3-Hydroxysebacic acid

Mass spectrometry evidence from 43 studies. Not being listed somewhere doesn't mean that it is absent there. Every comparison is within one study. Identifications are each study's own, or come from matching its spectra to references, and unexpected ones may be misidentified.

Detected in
- blood plasma (Homo sapiens) | 13 studies
- blood serum (Homo sapiens) | 8 studies
- blood serum (Mus musculus) | 5 studies
- urine (Homo sapiens) | 4 studies
- feces (Homo sapiens) | 4 studies
- cecal contents (Mus musculus) | 2 studies
- blood plasma (Mus musculus) | 2 studies
- liver (Mus musculus) | 2 studies
- feces (Felis catus) | 1 study
- colostrum (Homo sapiens) | 1 study
- meconium (Homo sapiens) | 1 study
- fetal serum (Mus musculus) | 1 study
- feces (Mus musculus) | 1 study
- cecal content (Rattus norvegicus) | 1 study
- blood serum (Rattus norvegicus) | 1 study
- urine (Rattus norvegicus) | 1 study
- supragingival dental plaque (microbial community with Homo sapiens) | 1 study

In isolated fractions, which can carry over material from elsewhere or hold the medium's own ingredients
- urine, extracellular vesicles (Homo sapiens) | 1 study

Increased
- high-fat diet vs standard diet, wild type — blood serum of adult male C57BL/6J mice — quantified only in WT high-fat diet (n=4)
- high-fat diet vs standard diet, NQO1 transgenic — blood serum of adult male C57BL/6J mice — 1.9× (n=5)
- calorie restriction (fasted overnight) vs ad libitum feeding (not fasted) — blood serum of 87-week-old female C57BL/6J mice — 6× (n=8)
- calorie restriction in two meals (fasted overnight) vs ad libitum feeding (not fasted) — blood serum of 87-week-old female C57BL/6J mice — 4.5× (n=8)
- 4 h time-restricted feeding (fasted overnight) vs ad libitum feeding (not fasted) — blood serum of 87-week-old female C57BL/6J mice — 1.9× (n=7)
- 8 h time-restricted feeding (fasted overnight) vs ad libitum feeding (not fasted) — blood serum of 87-week-old female C57BL/6J mice — 1.7× (n=7)

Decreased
- Envigo (hyperparasitemia-susceptible) vs Jackson (resistant) vendor mice — cecal content of 7-week-old female C57BL/6 mice — 2× (n=6)
- antibiotic treatment vs untreated — feces of female C57BL/6J mice — 2.1× (n=8)